**Lipid mediators in mouse bronchoalveolar lavage fluid 19 days after influenza A (PR8) infection versus mock**

C57BL/6 mice were infected intranasally with influenza A/Puerto Rico/8/34 (PR8), a mouse-adapted H1N1 strain that causes pneumonia, or mock-infected with PBS, and their airways were lavaged 19 days later. Eicosanoids and related oxygenated fatty acids were quantified by targeted LC-MS/MS. By this late time point the infection is usually being cleared and the lung is repairing.

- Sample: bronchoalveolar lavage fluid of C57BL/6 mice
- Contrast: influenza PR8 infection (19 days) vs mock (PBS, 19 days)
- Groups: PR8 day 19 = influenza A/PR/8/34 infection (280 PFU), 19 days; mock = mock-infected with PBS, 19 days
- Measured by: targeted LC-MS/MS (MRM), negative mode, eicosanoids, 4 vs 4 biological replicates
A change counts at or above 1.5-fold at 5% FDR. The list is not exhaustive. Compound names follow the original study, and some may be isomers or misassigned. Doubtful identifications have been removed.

Of 69 compounds tested, 34 were higher and 1 lower in “PR8 day 19” than in “mock”.

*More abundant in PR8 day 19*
- tetranor-12R-HETE; 28-fold
- LXA4; 14-fold
- 20-HDoHE; 7.4-fold
- Prostaglandin J2; 7.3-fold
- 19(20)-EpDPE; 6.9-fold
- 8-HDoHE; 4.9-fold
- 15-HETE; 4.9-fold
- 5,6-EET; 4.8-fold
- LTE4; 4.5-fold
- 5-HETrE; 4.5-fold
- 7-HDoHE; 4.3-fold
- 12-epi-LTB4; 4-fold
- 13-OxoODE; 3.9-fold
- 9-HETE; 3.9-fold
- 12-HETE; 3.8-fold
- 16(17)-EpDPE; 3.8-fold
- 13-HOTrE; 3.6-fold
- 18-HEPE; 3.4-fold
- 13-HODE; 3.4-fold
- 14-HDoHE; 3.3-fold
- 5-oxoETE; 3.2-fold
- 16-HDoHE; 3.2-fold
- 13-HDoHE; 2.9-fold
- 19,20-DiHDPA; 2.8-fold
- PGD2; 2.8-fold
- 17-HDoHE; 2.8-fold
- 4-HDoHE; 2.8-fold
- 12-HEPE; 2.7-fold
- 15-HEPE; 2.6-fold
- 5-HETE; 2.5-fold
- 15-HETrE; 2.5-fold
- 11-HETE; 2.4-fold
- 8-HETE; 2.3-fold
- Arachidonic acid; 1.9-fold

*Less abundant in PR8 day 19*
- 19-HETE; 2.1-fold

Tetranor-12R-HETE and LXA4 remain well above mock levels, as do several docosahexaenoic acid products such as 20-HDoHE and 19(20)-EpDPE. 19-HETE is lower in infected lungs.